# Positive-ion metabolites in cecal contents of healthy control mice

Cecal contents were taken from mice that were neither infected with Salmonella nor given probiotic, the negative control in a study of the probiotic Companilactobacillus alimentarius Y4 against ciprofloxacin-resistant Salmonella. Cecal contents hold a mixture of diet residues, host secretions such as bile, and metabolites made by gut bacteria.

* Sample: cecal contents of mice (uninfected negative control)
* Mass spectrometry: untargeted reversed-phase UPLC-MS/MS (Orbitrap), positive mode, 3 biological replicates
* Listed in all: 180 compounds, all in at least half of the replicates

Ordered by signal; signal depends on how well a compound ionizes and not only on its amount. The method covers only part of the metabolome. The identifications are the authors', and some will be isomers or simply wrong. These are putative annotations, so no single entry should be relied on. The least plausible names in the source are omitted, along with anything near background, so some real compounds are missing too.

1. Phenylalanine
2. PC 18:0_20:4
3. Isoleucine
4. 12-Ketodeoxycholic acid
5. Leu-Pro
6. 5-Aminopentanoic acid
7. Glutamic acid
8. LPC 16:0
9. beta-Muricholic acid
10. LPC 18:2
11. Nicotinic acid
12. SM 34:1;O2
13. LPC 18:0
14. Proline
15. Betaine
16. Choline
17. Creatine
18. Daidzein
19. Sphinganine
20. Oleoyl ethanolamide
21. 5-Aminovaleric acid betaine
22. Leu-Val
23. Citrulline
24. Valine
25. LPE 18:2
26. Hypoxanthine
27. LPE 18:1
28. Stearoyl ethanolamide
29. Pipecolic acid
30. Ile-Ile
31. N-Acetylgalactosamine
32. Gly-Leu
33. Glutamine
34. Leu-Leu
35. Adenosine
36. Thiamine
37. Ser-Leu
38. Phe-Pro
39. Thr-Leu
40. Thymine
41. Spermidine
42. Pi-Methylimidazoleacetic acid
43. LPE 16:0
44. Gly-Phe
45. Ala-Val
46. Soyasaponin I
47. Met-Pro
48. Arginine
49. beta-Sitosterol
50. Lys-Leu
51. Glu-Leu
52. Leu-Tyr
53. Gln-Leu
54. Cholic acid
55. Histamine
56. Oxindole
57. N1,N8-Diacetylspermidine
58. Leu-Asp
59. LPE 20:4
60. Gly-Val
61. PE 16:0_18:2
62. Sphingosine
63. Carnitine
64. Ile-Ala
65. CAR 18:0
66. Gln-Val
67. Pyridoxal
68. PC 16:0_20:5
69. CAR 16:0
70. Gly-Met
71. PC P-18:0/20:4
72. LPC 20:4
73. N-Acetylglutamic acid
74. Ile-Phe
75. Lactose
76. N-Acetylarginine
77. Glu-Val
78. Deoxyadenosine
79. Riboflavin
80. N6,N6,N6-Trimethyllysine
81. Phe-Glu
82. Guanosine
83. Asn-Pro
84. Guanine
85. Ala-Phe
86. N-Acetyllysine
87. Glycerophosphocholine
88. N-Acetylputrescine
89. Pyroglutamic acid
90. Deoxyguanosine
91. Xanthosine
92. Asn-Phe
93. LPE 22:6
94. Ile-Lys
95. Leu-Gln
96. N-Acetylhistidine
97. LPC 17:0
98. Leu-Asn
99. Ile-Arg
100. Nicotinamide
101. Lys-Phe
102. CAR 18:2
103. Phe-Asp
104. Asp-Val
105. Ile-Tyr
106. Arg-Pro
107. Ile-Met
108. Pro-His
109. Ala-Glu
110. LPC 20:3
111. Val-Leu
112. LPE 20:3
113. Ala-Lys
114. 3-Hydroxyanthranilic acid
115. LPC 15:0
116. Indole-3-acetic acid
117. LPC 22:6
118. Asp-Pro
119. Met-Val
120. Arachidonic acid
121. Phe-Thr
122. LPC 16:1
123. N-Acetylmethionine
124. Taurodeoxycholic acid
125. Asp-Lys
126. Taurocholic acid
127. Tyramine
128. Asp-Tyr
129. CAR 16:1
130. Ile-Trp
131. Ile-Gln
132. Asn-Met
133. CAR 3:0
134. Asn-Tyr
135. Lithocholic acid
136. Lys-Val
137. Cytosine
138. 3-Hydroxy-7,12-dioxocholanoic acid
139. Urobilin
140. N2,N2-Dimethylguanosine
141. MG 14:0
142. 5'-Methylthioadenosine
143. N1,N12-Diacetylspermine
144. His-Phe
145. Pro-Thr
146. Leu-Ile
147. Equol
148. 3'-AMP
149. Asp-Leu
150. Gln-Trp
151. Glu-Met
152. N-Acetyltyrosine
153. Muricholic acid
154. Arg-Phe
155. PS 18:0_18:1
156. Ornithine
157. LPC 20:5
158. Biotin
159. Phe-Tyr
160. Phe-Gln
161. LPC 20:2
162. LPE 22:5
163. Phe-Met
164. Indolelactic acid
165. His-Met
166. Stachydrine
167. Biliverdin
168. N-Acetylleucine
169. LPC
170. Pro-Glu
171. Phe-Trp
172. Pro-Phe
173. Stercobilin
174. 7,12-Dihydroxy-3-oxocholanic acid
175. 3-Hydroxyisovalerylcarnitine
176. LPC 18:3
177. LPC 22:4
178. LPC 22:5
179. Met-Phe
180. Phenyllactic acid

Free amino acids such as phenylalanine and isoleucine, and many leucine-containing dipeptides, rank high, consistent with protein breakdown in the cecum. Bile acids include bacterially modified forms such as 12-ketodeoxycholic acid and the rodent-typical beta-muricholic acid.